Title: Glycomuricholic acid

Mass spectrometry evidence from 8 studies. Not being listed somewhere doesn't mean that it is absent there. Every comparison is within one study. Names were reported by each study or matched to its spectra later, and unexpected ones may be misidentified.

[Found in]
• blood plasma (Homo sapiens) — 5 studies
• bile (Mus musculus) — 1 study
• liver (Mus musculus) — 1 study
• blood serum (Rattus norvegicus) — 1 study

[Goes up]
• constant light vs normal light, both on a Western diet — gallbladder bile of mice fed a Western diet — 1.7-fold (n=3)

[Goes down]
• high-fat high-sucrose diet vs low-fat low-sucrose diet — liver of C57BL/6 mice — 2.9-fold (n=8)